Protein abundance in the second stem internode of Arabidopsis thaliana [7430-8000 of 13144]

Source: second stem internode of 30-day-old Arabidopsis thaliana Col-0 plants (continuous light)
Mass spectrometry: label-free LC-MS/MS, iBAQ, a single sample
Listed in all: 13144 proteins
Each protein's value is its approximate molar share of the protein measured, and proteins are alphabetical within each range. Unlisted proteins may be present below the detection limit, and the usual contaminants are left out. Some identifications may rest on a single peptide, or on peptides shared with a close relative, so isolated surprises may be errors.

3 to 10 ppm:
ABC transporter B family member 6 (ABCB6)
ABC transporter G family member 19 (ABCG19)
ABC transporter G family member 32 (ABCG32)
AT-hook motif nuclear-localized protein 4 (AHL4)
ASI1-immunoprecipitated protein 3 (AIPP3)
Aspartokinase 3, chloroplastic (AK3)
Dol-P-Man:Man(7)GlcNAc(2)-PP-Dol alpha-1,6-mannosyltransferase (ALG12)
DNA N(6)-methyladenine demethylase ALKBH1C (ALKBH1C)
AP-2 complex subunit alpha-1 (ALPHA-ADR)
AMSH-like ubiquitin thioesterase 1 (AMSH1)
Annexin D3 (ANN3)
Ubiquinol oxidase 1c, mitochondrial (AOX1C)
Clathrin coat assembly protein AP180 (AP180)
Anaphase-promoting complex subunit 7 (APC7)
E3 ubiquitin-protein ligase APD2 (APD2)
Pumilio homolog 4 (APUM4)
Acireductone dioxygenase 2 (ARD2)
ARF2-A
Probable E3 ubiquitin-protein ligase ARI7 (ARI7)
Actin-related protein 2/3 complex subunit 4 (ARPC4)
Histone-lysine N-methyltransferase ASHR2 (ASHR2)
Trihelix transcription factor ASIL2 (ASIL2)
SKP1-like protein 4 (ASK4)
Shaggy-related protein kinase iota (ASK9)
S-adenosyl-L-methionine-dependent methyltransferases superfamily protein (At1g01180)
SET domain-containing protein (At1g01920)
UPF0725 protein At1g02770 (At1g02770)
Kinetochore protein (At1g02960)
(thale cress) hypothetical protein (At1g05060)
Uncharacterized protein At1g05430 (At1g05430)
Eukaryotic aspartyl protease family protein (At1g05840)
BZIP domain-containing protein (At1g06070)
Uncharacterized protein (At1g06510)
1-aminocyclopropane-1-carboxylate oxidase homolog 1 (At1g06620)
Cytochrome B561, amino-terminal protein (At1g07970)
Chitinase-like protein (At1g08530)
Uncharacterized protein At1g09290 (At1g09290)
At1g10990 (At1g10990)
Exportin-1/Importin-beta-like domain-containing protein (At1g12930)
Remorin family protein (At1g13920)
F14L17.7 protein (At1g14310)
Pentatricopeptide repeat-containing protein At1g15480, mitochondrial (At1g15480)
Uncharacterized protein At1g17940 (At1g17940)
(thale cress) hypothetical protein (At1g19000)
tRNA pseudouridine(55) synthase (At1g20410)
F-box/kelch-repeat protein At1g23390 (At1g23390)
UPF0725 protein At1g23950 (At1g23950)
Uncharacterized protein (At1g24160)
GYF domain-containing protein (At1g24300)
GDT1-like protein 4 (At1g25520)
T7N9.21 (At1g27150)
Symplekin (At1g27595)
(thale cress) hypothetical protein (At1g27850)
Twinkle homolog protein, chloroplastic/mitochondrial (At1g30680)
Berberine bridge enzyme-like 8 (At1g30700)
Zinc finger CCCH domain-containing protein 12 (At1g32360)
TMPIT-like protein (At1g33230)
Non-lysosomal glucosylceramidase (At1g33700)
Fe2OG dioxygenase domain-containing protein (At1g35190)
Uncharacterized protein (At1g48460)
Probable receptor-like protein kinase At1g49730 (At1g49730)
AT1G50950
EF-hand domain-containing protein (At1g54530)
Sugar transporter ERD6-like 5 (At1g54730)
DUF7755 domain-containing protein (At1g55280)
Uncharacterized protein At1g55360 (At1g55360)
(thale cress) hypothetical protein (At1g55830)
Probable LRR receptor-like serine/threonine-protein kinase At1g56140 (At1g56140)
Membralin-like protein At1g60995 (At1g60995)
Probable disease resistance protein At1g62630 (At1g62630)
F16P17.2 protein (At1g62870)
At1g64385 (At1g64385)
F-box/kelch-repeat protein At1g64840 (At1g64840)
Probable folate-biopterin transporter 7 (At1g64890)
RanBP2-type zinc finger protein At1g67325 (At1g67325)
Agenet and bromo-adjacent homology (BAH) domain-containing protein (At1g68580)
At1g69520/F10D13_17 (At1g69523)
AT1G70200
NHL domain-containing protein (At1g70280)
At1g73390 (At1g73390)
DNA ligase (DUF1666) (At1g73850)
Partial AB-hydrolase lipase domain-containing protein (At1g73920)
Uncharacterized protein At1g74780 (At1g74780)
Uncharacterized protein At1g76060 (At1g76060)
Probable methyltransferase PMT10 (At1g77260)
Probable mitochondrial adenine nucleotide transporter BTL2 (At1g78180)
Probable methyltransferase PMT5 (At2g03480)
Ubiquinone biosynthesis protein COQ4 homolog, mitochondrial (At2g03690)
glucan endo-1,3-beta-D-glucosidase (At2g05790)
Glucose-inhibited division family A protein (At2g13440)
At2g16405 (At2g16405)
AT2G17240
At2g17350 (At2g17350)
Uncharacterized protein (At2g25720)
(thale cress) hypothetical protein (At2g26920)
At2g27090 (At2g27090)
Nuclear speckle splicing regulatory protein 1 N-terminal domain-containing protein (At2g27285)
Emb1381 (At2g31340)
DNA topoisomerase 3-beta (At2g32000)
Putative transcription elongation factor SPT5 homolog 2 (At2g34210)
Uncharacterized protein (At2g35736)
GDSL esterase/lipase At2g38180 (At2g38180)
(thale cress) hypothetical protein (At2g39170)
Transmembrane protein (At2g39500)
Calcium-dependent lipid-binding (CaLB domain) family protein (At2g40815)
At2g44200/F6E13.34 (At2g44200)
RNA-binding (RRM/RBD/RNP motifs) family protein (At2g44710)
Putative glycerate dehydrogenase (At2g45630)
(thale cress) hypothetical protein (At2g45900)
At2g46420/F11C10.11 (At2g46420)
RRM domain-containing protein (At3g01210)
At1g01640 (At3g01790)
Uncharacterized protein At3g03140 (At3g03140)
Endoplasmic reticulum transmembrane protein (At3g03160)
Exportin-4 (At3g04490)
SEC-C motif protein (At3g04950)
(thale cress) hypothetical protein (At3g05850)
Myb-like domain-containing protein (At3g07565)
AT3G08670
Lung seven transmembrane receptor family protein (At3g09570)
Glycosyltransferase (AT3G10630)
(thale cress) hypothetical protein (At3g10980)
Alpha/beta-Hydrolases superfamily protein (At3g11620)
AT3G11950
At3g14910 (At3g14910)
Probable protein phosphatase 2C 40 (At3g16560)
Glutamate racemase (At3g19550)
(thale cress) hypothetical protein (At3g21290)
Mitochondrial thiamine diphosphate carrier 1 (At3g21390)
Serine aminopeptidase S33 domain-containing protein (At3g23540)
Uncharacterized protein At3g24490 (At3g24490)
dCTP pyrophosphatase 1 (At3g25400)
AT3g27050/MOJ10_14 (At3g27050)
BPL/LPL catalytic domain-containing protein (At3g29010)
BAHD acyltransferase At3g29680 (At3g29680)
BTB/POZ domain-containing protein At3g44820 (At3g44820)
Cytochrome P450 superfamily protein (At3g44970)
Zinc finger CCCH domain-containing protein 42 (At3g47120)
(thale cress) hypothetical protein (At3g47940)
(thale cress) hypothetical protein (At3g48180)
Pectinesterase inhibitor domain-containing protein (At3g49330)
Uncharacterized protein (At3g52070)
DNA binding protein (At3g52170)
Carbohydrate esterase, putative (DUF303) (At3g53010)
non-specific serine/threonine protein kinase (At3g59110)
Zinc knuckle (CCHC-type) family protein (At3g62330)
AT3G63160
MEE50 (At4g00231)
AT4G00800
AT4G01090 protein (At4g01090)
Uncharacterized protein AT4g01210 (At4g01210)
non-specific serine/threonine protein kinase (At4g02630)
Uncharacterized protein AT4g09340 (At4g09340)
Transmembrane protein (DUF616) (At4g09630)
TMPIT-like protein (At4g10430)
pEARLI1-like lipid transfer protein 2 (At4g12490)
Uncharacterized protein At4g13110 (At4g13110)
Carbohydrate-binding X8 domain superfamily protein (At4g13600)
Chromatin modification-related protein MEAF6 (At4g14385)
AT4G14840
Ubiquitin fusion degradation UFD1 family protein (At4g15420)
AT4G15450
Adenylyl cyclase (At4g15640)
AT4G15820
Alpha/beta-Hydrolases superfamily protein (At4g15955)
2-oxoglutarate (2OG) and Fe(II)-dependent oxygenase superfamily protein (At4g16765)
Cytochrome b561 and DOMON domain-containing protein At4g17280 (At4g17280)
D-aminoacyl-tRNA deacylase (At4g18460)
AT4g20040/F18F4_140 (At4g20040)
BLOC-1-related complex subunit 6 C-terminal helix domain-containing protein (At4g23330)
Late embryogenesis abundant protein LEA-2 subgroup domain-containing protein (At4g23610)
Uncharacterized protein (At4g24175)
Rhamnogalacturonate lyase family protein (At4g24430)
Elongation factor P (EF-P) family protein (At4g26310)
Antitermination NusB domain-containing protein (At4g26370)
Uncharacterized protein At4g26450 (At4g26450)
26S proteasome regulatory particle chain RPT6-like protein (At4g27680)
ISI1 (At4g27750)
Cell wall hydroxyproline-rich glycoprotein (At4g29240)
Cyclin-dependent kinase-activating kinase assembly factor-related / CDK-activating kinase assembly factor-like protein (At4g30820)
Mitochondrial glycoprotein family protein (At4g31930)
Armadillo repeat-containing protein 6 (At4g33945)
Transducin/WD40 repeat-like superfamily protein (At4g35140)
Uncharacterized protein At4g35560 (At4g35560)
AT4G36980
Probable receptor-like protein kinase At4g39110 (At4g39110)
(thale cress) hypothetical protein (At5g03440)
Uncharacterized protein At5g06220 (At5g06220)
AT5G06930
Transmembrane protein (At5g08440)
Pentatricopeptide repeat-containing protein At5g09450, mitochondrial (At5g09450)
AT5G09840
(thale cress) hypothetical protein (At5g09960)
YCF36, putative (DUF1230) (At5g11840)
Uncharacterized protein (At5g12260)
Uncharacterized protein At5g12980 (At5g12980)
tRNA (adenine(58)-N(1))-methyltransferase (At5g14600)
Zinc ion binding protein (At5g15690)
N-alpha-acetyltransferase 60 (At5g16800)
AAA+ ATPase domain-containing protein (At5g16930)
AT5G17270
(thale cress) hypothetical protein (At5g17280)
Alpha/beta-Hydrolases superfamily protein (At5g18630)
At5g18760 (At5g18760)
AT5G18790
Tetratricopeptide repeat (TPR)-like superfamily protein (At5g20190)
Leucine-rich repeat (LRR) family protein (At5g22320)
AT5G23100
Probable receptor-like protein kinase At5g24010 (At5g24010)
Ran BP2/NZF zinc finger-like superfamily protein (At5g25490)
Uncharacterized protein (At5g25590)
At5g26610 (At5g26610)
(thale cress) hypothetical protein (At5g27760)
(thale cress) hypothetical protein (At5g30490)
(thale cress) hypothetical protein (At5g37070)
AT5G37420
AT5G37530
Calmodulin-binding domain-containing protein (At5g39380)
AT5G41120
Probable GABA transporter 2 (At5g41800)
Defensin-like protein 116 (At5g42235)
Putative ion channel POLLUX-like 2 (At5g43745)
PfkB-like carbohydrate kinase family protein (At5g43910)
GST C-terminal domain-containing protein (AT5G44000)
S-adenosyl-L-methionine-dependent methyltransferases superfamily protein (At5g44600)
AT5g45310/K9E15_9 (At5g45310)
GDSL esterase/lipase At5g45960 (At5g45960)
Pentatricopeptide repeat-containing protein At5g46580, chloroplastic (At5g46580)
AT5G47020
(thale cress) hypothetical protein (At5g49220)
Similarity to unknown protein (At5g49390)
Alpha/beta-Hydrolases superfamily protein (At5g49950)
Transducin/WD40 repeat-like superfamily protein (At5g50120)
DUF676 domain-containing protein (At5g51180)
(thale cress) hypothetical protein (At5g55450)
U4/U6.U5 small nuclear ribonucleoprotein 27kDa protein domain-containing protein (At5g57370)
Protein kinase domain-containing protein (At5g57610)
(thale cress) hypothetical protein (At5g57830)
(thale cress) hypothetical protein (At5g58020)
Rab3 GTPase-activating protein catalytic subunit (At5g58510)
Glutaredoxin domain-containing protein (At5g58530)
Uncharacterized protein At5g59610 (At5g59610)
Probable receptor-like protein kinase At5g59700 (At5g59700)
Probable cytochrome c oxidase subunit 5C-3 (At5g61310)
Mediator-associated protein 2 (At5g64680)
Programmed cell death protein 2 C-terminal domain-containing protein (At5g64830)
Probable LRR receptor-like serine/threonine-protein kinase At5g65240 (At5g65240)
LMBR1-like membrane protein (At5g65290)
Uncharacterized protein (At5g65650)
Probable disease resistance protein At5g66910 (At5g66910)
Alpha/beta-Hydrolases superfamily protein (At5g67050)
(thale cress) hypothetical protein (At5g67540)
Autophagy protein 5 (ATG5)
Homeobox-leucine zipper protein ATHB-14 (ATHB-14)
Homeobox-leucine zipper protein ATHB-15 (ATHB-15)
Chaperone protein dnaJ 10 (ATJ10)
RING-H2 finger protein ATL48 (ATL48)
Histone-lysine N-methyltransferase ATXR3 (ATXR3)
Histone-lysine N-methyltransferase ATXR4 (ATXR4)
pEARLI1-like lipid transfer protein 1 (AZI1)
Protein BYPASS1-LIKE (B1L)
Beta-1,3-galactosyltransferase 7 (B3GALT7)
BAG-associated GRAM protein 1 (BAGP1)
Beta-amylase 8 (BAM8)
Probable glucan endo-1,3-beta-glucosidase BG3 (BG3)
Beta-galactosidase 12 (BGAL12)
Transcription factor bHLH123 (BHLH123)
Transcription factor bHLH7 (BHLH7)
BEL1-like homeodomain protein 10 (BLH10)
Ribosome biogenesis protein BOP1 homolog (BOP1)
Chromatin structure-remodeling complex protein BSH (BSH)
Serine/threonine-protein phosphatase BSL3 (BSL3)
bZIP transcription factor 68 (BZIP68)
Callose synthase 7 (CALS7)
Calmodulin-binding receptor kinase CaMRLK (CAMRLK)
Protein C2-DOMAIN ABA-RELATED 6 (CAR6)
Calcineurin B-like protein 1 (CBL1)
DUF21 domain-containing protein At1g55930, chloroplastic (CBSDUFCH2)
CBS domain-containing protein CBSX6 (CBSX6)
Carbon catabolite repressor protein 4 homolog 6 (CCR4-6)
Vacuolar fusion protein CCZ1 homolog A (CCZ1A)
KDEL-tailed cysteine endopeptidase CEP2 (CEP2)
Protein ECERIFERUM 16 (CER16)
ESCRT-related protein CHMP1A (CHMP1A)
CBL-interacting serine/threonine-protein kinase 24 (CIPK24)
Casein kinase 1-like protein 1 (CKL1)
Chlorophyllase-2 (CLH2)
CLP protease regulatory subunit CLPX2, mitochondrial (CLPX2)
Calcium-binding protein CML24 (CML24)
Cyclic nucleotide-gated ion channel 18 (CNGC18)
Coilin (COIL)
Copper transporter 1 (COPT1)
RNA polymerase II C-terminal domain phosphatase-like 1 (CPL1)
ATP-dependent Clp protease adapter protein CLPS1, chloroplastic (CPLS1)
Chaperonin 60 subunit beta 4, chloroplastic (CPN60B4)
Calmodulin-binding receptor-like cytoplasmic kinase 2 (CRCK2)
Cysteine-rich receptor-like protein kinase 19 (CRK19)
Putative cysteine-rich receptor-like protein kinase 23 (CRK23)
Chloroplast sensor kinase, chloroplastic (CSK)
Cellulose synthase-like protein B4 (CSLB4)
Cytochrome P450 708A2 (CYP708A2)
Cytochrome P450 710A2 (CYP710A2)
Cytochrome P450 71B11 (CYP71B11)
Cytochrome P450 71B7 (CYP71B7)
CYP81D8
3beta,22alpha-dihydroxysteroid 3-dehydrogenase (CYP90A1)
2-oxoisovalerate dehydrogenase subunit beta 2, mitochondrial (DIN4)
DNA polymerase epsilon subunit B (DPB2)
Enhanced ethylene response protein 5 (EER5)
Protein EARLY FLOWERING 5 (ELF5)
Elongator complex protein 2 (ELP2)
Ankyrin repeat domain-containing protein EMB506, chloroplastic (EMB506)
Cytosolic endo-beta-N-acetylglucosaminidase 2 (ENGASE2)
Early nodulin-like protein 20 (ENODL20)
Zinc finger protein ENHYDROUS (ENY)
Protein ENHANCED PSEUDOMONAS SUSCEPTIBILITY 1 (EPS1)
PX domain-containing protein EREL1 (EREL1)
ESP4
Protein EARLY STARVATION 1, chloroplastic (ESV1)
Protein EXECUTER 1, chloroplastic (EX1)
Protein EXECUTER 2, chloroplastic (EX2)
Fatty acyl-CoA reductase 6, chloroplastic (FAR6)
Palmitoyl-acyl carrier protein thioesterase, chloroplastic (FATB)
Flap endonuclease 1 (FEN1)
Protein FAR-RED ELONGATED HYPOCOTYL 3 (FHY3)
Polycomb group protein FERTILIZATION-INDEPENDENT ENDOSPERM (FIE)
FH protein interacting protein FIP2 (FIP2)
FIP1[V]-like protein (FIPS5)
Delta(14)-sterol reductase (FK)
Fasciclin-like arabinogalactan protein 17 (FLA17)
LRR receptor-like serine/threonine-protein kinase FLS2 (FLS2)
Protein farnesyltransferase subunit beta (FTB)
GATA transcription factor 28 (GATA28)
G-box-binding factor 3 (GBF3)
LanC-like protein GCL1 (GCL1)
D-aminoacyl-tRNA deacylase (GEK1)
Protein GFS12 (GFS12)
Beta-glucuronosyltransferase GlcAT14B (GLCAT14B)
Pentatricopeptide repeat-containing protein At1g10270 (GRP23)
Glutathione S-transferase F12 (GSTF12)
Trihelix transcription factor GT-3a (GT-3A)
Putative glycosyltransferase 7 (GT7)
Transcription factor GTE7 (GTE7)
GPCR-type G protein 1 (GTG1)
WD repeat-containing protein GTS1 (GTS1)
Glucuronoxylan 4-O-methyltransferase 2 (GXM2)
Protein high chlorophyll fluorescent 107 (HCF107)
Adenylylsulfatase HINT3 (HINT3)
Heavy metal-associated isoprenylated plant protein 14 (HIPP14)
Hypersensitive-induced response protein 3 (HIR3)
Nematode resistance protein-like HSPRO2 (HSPRO2)
Protein HASTY 1 (HST1)
HVA22-like protein a (HVA22A)
Auxin-responsive protein IAA26 (IAA26)
Immune-associated nucleotide-binding protein 13 (IAN13)
Probable isoprenylcysteine alpha-carbonyl methylesterase ICMEL1 (ICMEL1)
Interactor of constitutive active ROPs 3 (ICR3)
Protein indeterminate-domain 5, chloroplastic (IDD5)
Probable inositol 3-phosphate synthase isozyme 3 (IPS3)
Protein IQ-DOMAIN 9 (IQD9)
IQ domain-containing protein IQM1 (IQM1)
Probable beta-1,4-xylosyltransferase IRX9H (IRX9H)
Ankyrin repeat-containing protein ITN1 (ITN1)
E3 ubiquitin-protein ligase JMJ24 (JMJ24)
3-ketoacyl-CoA synthase 2 (KCS2)
Kinesin-like protein KIN-14J (KIN14J)
Kinesin-like protein KIN-4A (KIN4A)
Kinesin-like protein KIN-7C, mitochondrial (KIN7C)
Kinesin-like protein KIN-7E (KIN7E)
L-2-hydroxyglutarate dehydrogenase, mitochondrial (L2HGDH)
Disease resistance protein LAZ5 (LAZ5)
Chromo domain-containing protein LHP1 (LHP1)
Protein LHY (LHY)
Protein LIGHT-DEPENDENT SHORT HYPOCOTYLS 4 (LSH4)
Protein LIGHT-DEPENDENT SHORT HYPOCOTYLS 7 (LSH7)
Non-specific lipid transfer protein GPI-anchored 23 (LTPG23)
RINT1-like protein MAG2 (MAG2)
N-alpha-acetyltransferase MAK3 (MAK3)
DNA replication licensing factor MCM2 (MCM2)
DNA replication licensing factor MCM4 (MCM4)
Probable DNA helicase MCM9 (MCM9)
Mediator of RNA polymerase II transcription subunit 17 (MED17)
Mediator of RNA polymerase II transcription subunit 23 (MED23)
Probable mediator of RNA polymerase II transcription subunit 26c (MED26C)
Mediator of RNA polymerase II transcription subunit 30 (MED30)
Mediator of RNA polymerase II transcription subunit 32 (MED32)
Mediator of RNA polymerase II transcription subunit 6 (MED6)
Protein MRG1 (MRG1)
N6-adenosine-methyltransferase non-catalytic subunit MTB (MTB)
Aspartic proteinase NANA, chloroplast (NANA)
L-ornithine N5-acetyltransferase NATA1 (NATA1)
Zinc finger CCCH domain-containing protein 19 (NERD)
Protein NETWORKED 4A (NET4A)
Protein NRT1/ PTR FAMILY 5.7 (NPF5.7)
NPQ6
Regulatory protein NPR2 (NPR2)
DNA-directed RNA polymerase I subunit 1 (NRPA1)
DNA-directed RNA polymerase III subunit 1 (NRPC1)
DNA-directed RNA polymerase III subunit 2 (NRPC2)
DNA-directed RNA polymerases IV and V subunit 4 (NRPD4)
High affinity nitrate transporter 2.7 (NRT2.7)
High-affinity nitrate transporter 3.1 (NRT3.1)
Thiohydroximate-O-sulfate sulfur/sulfate-lyase (nitrile-forming) NSP3 (NSP3)
O-fucosyltransferase 13 (OFUT13)
O-fucosyltransferase 27 (OFUT27)
O-fucosyltransferase 8 (OFUT8)
OMTF3
Protein OSB4, chloroplastic (OSB4)
Hyperosmolality-gated Ca2+ permeable channel 4.1 (OSCA4.1)
OVARIAN TUMOR DOMAIN-containing deubiquitinating enzyme 11 (OTU11)
Phosphatidate phosphatase PAH1 (PAH1)
Polyamine oxidase 3 (PAO3)
Protein S-acyltransferase 10 (PAT10)
Protein S-acyltransferase 18 (PAT18)
Probable serine/threonine-protein kinase PBL3 (PBL3)
Serine/threonine-protein kinase PBL36 (PBL36)
Plant cysteine oxidase 5 (PCO5)
3-phosphoinositide-dependent protein kinase 2 (PDPK2)
Peroxidase 33 (PER33)
Protein PHR1-LIKE 3 (PHL3)
Probable aquaporin PIP2-5 (PIP2-5)
Phospholipase A2-beta (PLA2-BETA)
Protein PHLOEM UNLOADING MODULATOR (PLM)
Protein PLASTID MOVEMENT IMPAIRED 1-RELATED 1 (PMIR1)
PRA1 family protein B3 (PRA1B3)
Protein PEP-RELATED DEVELOPMENT ARRESTED 1, chloroplastic (PRDA1)
Abscisic acid receptor PYL5 (PYL5)
DNA repair protein RAD51 homolog 1 (RAD51)
Protein REDUCED CHLOROPLAST COVERAGE 3 (REC3)
Remorin 4.1 (REM4.1)
Protein RER1A (RER1A)
Putative DEAD-box ATP-dependent RNA helicase 29 (RH29)
DEAD-box ATP-dependent RNA helicase 39 (RH39)
FAD synthetase 2, chloroplastic (RIBF2)
Ribonucleoside-diphosphate reductase small chain A (RNR2A)
Replication protein A 70 kDa DNA-binding subunit A (RPA1A)
Replication protein A 70 kDa DNA-binding subunit B (RPA1B)
Protein RESISTANCE TO PHYTOPHTHORA 1, chloroplastic (RPH1)
Large ribosomal subunit protein uL11z (RPL12A)
Protein SHORT ROOT IN SALT MEDIUM 1 (RSA1)
Probable GTP diphosphokinase RSH3, chloroplastic (RSH3)
Protein root UVB sensitive 6 (RUS6)
Protein REDUCED WALL ACETYLATION 1 (RWA1)
Small RNA-binding protein 11, chloroplastic (S-RBP11)
Phosphoinositide phosphatase SAC3 (SAC3)
SAC3 family protein A (SAC3A)
Subtilisin-like protease SBT2.3 (SBT2.3)
Serine carboxypeptidase-like 12 (SCPL12)
Serine carboxypeptidase-like 31 (SCPL31)
Exocyst complex component SEC15A (SEC15A)
Peptidyl serine alpha-galactosyltransferase (SERGT1)
Phosphatidylinositol/phosphatidylcholine transfer protein SFH3 (SFH3)
Probable serine/threonine-protein kinase SIS8 (SIS8)
DExH-box ATP-dependent RNA helicase DExH11 (SKI2)
F-box protein SKIP16 (SKIP16)
F-box protein SKIP22 (SKIP22)
sks10
Protein SPIRAL1-like 4 (SP1L4)
E3 ubiquitin-protein ligase SPL2 (SPL2)
Probable sucrose-phosphatase 3a (SPP3A)
Probable UDP-N-acetylglucosamine--peptide N-acetylglucosaminyltransferase SPINDLY (SPY)
Protein STRUBBELIG-RECEPTOR FAMILY 3 (SRF3)
SSP5
Homeobox protein SHOOT MERISTEMLESS (STM)
Sulfate transporter 1.2 (SULTR1;2)
Histone-lysine N-methyltransferase, H3 lysine-9 specific SUVH1 (SUVH1)
SWI/SNF complex subunit SWI3B (SWI3B)
Protein trichome birefringence-like 2 (TBL2)
Protein trichome birefringence-like 5 (TBL5)
Transcription factor TCP14 (TCP14)
Transcription factor TCP7 (TCP7)
Bifunctional TENA-E protein (TENA_E)
Transcription factor TGA2 (TGA2)
G patch domain-containing protein TGH (TGH)
Mitochondrial import inner membrane translocase subunit TIM17-3 (TIM17-3)
Translocase of chloroplast 90, chloroplastic (TOC90)
TOM1-like protein 4 (TOL4)
Serine/threonine-protein phosphatase PP1 isozyme 4 (TOPP4)
Protein TORMOZ EMBRYO DEFECTIVE (TOZ)
Probable alpha,alpha-trehalose-phosphate synthase [UDP-forming] 11 (TPS11)
Telomere repeat-binding factor 1 (TRB1)
tRNase Z TRZ3, mitochondrial (TRZ3)
Protein TRANSPARENT TESTA 9 (TT9)
Tubby-like F-box protein 11 (TULP11)
Ubiquitin-conjugating enzyme E2 34 (UBC34)
Ubiquitin carboxyl-terminal hydrolase 26 (UBP26)
UDP-glycosyltransferase 79B4 (UGT79B4)
Protein LEO1 homolog (VIP4)
Vacuolar protein sorting-associated protein 22 homolog 1 (VP22-1)
Vacuolar protein sorting-associated protein 20 homolog 2 (VPS20.2)
Vacuolar protein sorting-associated protein 28 homolog 1 (VPS28-1)
Vacuolar sorting protein 3 (VPS3)
Wax ester synthase/diacylglycerol acyltransferase 1 (WSD1)
General transcription and DNA repair factor IIH helicase/translocase subunit XPB2 (XPB2)
Probable xyloglucan endotransglucosylase/hydrolase protein 16 (XTH16)
Dual specificity protein kinase YAK1 homolog (YAK1)
YlmG homolog protein 1-1, chloroplastic (YLMG1-1)
Thioredoxin-like protein YLS8 (YLS8)
Zinc finger CCCH domain-containing protein 48 (ZFWD1)

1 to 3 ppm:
Probable acyl-activating enzyme 9 (AEE9)
Ubiquinol oxidase 4, chloroplastic/chromoplastic (AOX4)
Auxin response factor 7 (ARF7)
Polyketide cyclase/dehydrase and lipid transport superfamily protein (At1g02470)
Uncharacterized protein (At1g20430)
CRAL-TRIO domain-containing protein (At1g22180)
Carbohydrate-binding X8 domain-containing protein (At1g26450)
Probable receptor-like protein kinase At1g30570 (At1g30570)
(thale cress) hypothetical protein (At1g36980)
Auxin-responsive GH3 family protein (At1g48660)
Glycine-rich protein (At1g67870)
DNL-type domain-containing protein (At1g68730)
At1g75800/T4O12_2 (At1g75800)
Expressed protein (At2g20410)
Hematological/neurological-like protein (At2g22270)
(thale cress) hypothetical protein (At2g36420)
Calcium-dependent phosphotriesterase superfamily protein (At2g47370)
glucan endo-1,3-beta-D-glucosidase (At3g04010)
KH domain-containing protein At3g08620 (At3g08620)
AT3G13670
RNA recognition motif (RRM)-containing protein (At3g23900)
Zinc finger CCCH domain-containing protein 41 (At3g27700)
GTP-binding protein At3g49725, chloroplastic (At3g49725)
Uncharacterized protein At4g08330, chloroplastic (At4g08330)
AT4G13220 protein (At4g13220)
Uncharacterized protein AT4g29440 (At4g29440)
AAA-ATPase At4g30250 (At4g30250)
(thale cress) hypothetical protein (At5g05100)
At5g08320 (At5g08320)
Protein kinase superfamily protein (At5g11020)
Transmembrane protein (At5g17210)
PRLI-interacting factor A (At5g19900)
Large ribosomal subunit protein mL45 (At5g27395)
AT5G40660
Cystinosin homolog (At5g40670)
Zn-dependent exopeptidases superfamily protein (At5g42320)
Protein kinase domain-containing protein (At5g44290)
AT5g10050/T31P16_40 (At5g65205)
ATRPC14
BEL1-like homeodomain protein 4 (BLH4)
Biogenesis of lysosome-related organelles complex 1 subunit 2 (BLOS2)
CBL-interacting serine/threonine-protein kinase 10 (CIPK10)
Cysteine-rich receptor-like protein kinase 3 (CRK3)
Cytoplasmic tRNA 2-thiolation protein 2 (CTU2)
Cytochrome P450 71B22 (CYP71B22)
DET1- and DDB1-associated protein 1 (DDA1)
Glyoxysomal processing protease, glyoxysomal (DEG15)
emb1974
Gibberellic acid methyltransferase 2 (GAMT2)
Probable xyloglucan galactosyltransferase GT17 (GT17)
Kinesin-like protein KIN-7D, mitochondrial (KIN7D)
Kinesin-like protein KIN-7L, chloroplastic (KIN7L)
Probable E3 ubiquitin-protein ligase LUL4 (LUL4)
Magnesium transporter MRS2-3 (MRS2-3)
NAC domain-containing protein 17 (NAC017)
DNA polymerase II subunit B4 (NF-YB11)
Protein NRT1/ PTR FAMILY 2.13 (NPF2.13)
Nudix hydrolase 6 (NUDT6)
Protein PAT1 homolog 1 (PAT1H1)
Peroxisomal ATPase PEX1 (PEX1)
PRA1 family protein F4 (PRA1F4)
U-box domain-containing protein 43 (PUB43)
Leucine-rich repeat receptor-like tyrosine-protein kinase PXC3 (PXC3)
Abscisic acid receptor PYL9 (PYL9)
Polygalacturonase QRT3 (QRT3)
DEAD-box ATP-dependent RNA helicase 46 (RH46)
Subtilisin-like protease SBT1.9 (SBT1.9)
Phospholipase SGR2 (SGR2)
Transcription initiation factor TFIID subunit 5 (TAF5)
Protein trichome birefringence (TBR)
WD repeat-containing protein WDS homolog (WDS)
Extra-large guanine nucleotide-binding protein 3 (XLG3)